# TG 16:0_38:3

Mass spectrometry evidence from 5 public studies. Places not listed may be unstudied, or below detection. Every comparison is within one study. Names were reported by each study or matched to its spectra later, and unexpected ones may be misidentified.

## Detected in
* blood serum (Homo sapiens) [1 study]
* blood plasma (Homo sapiens) [1 study]
* breast cancer cell lines (Homo sapiens) [1 study]
* EO771 cells (Mus musculus) [1 study]

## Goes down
* upper jaw bone around the first molar extraction site of 10-week-old mice | lymphatic endothelial cell ablation (Lyve1-DTA) vs Lyve1-tdTomato control, both after tooth extraction | 1.6x (n=6)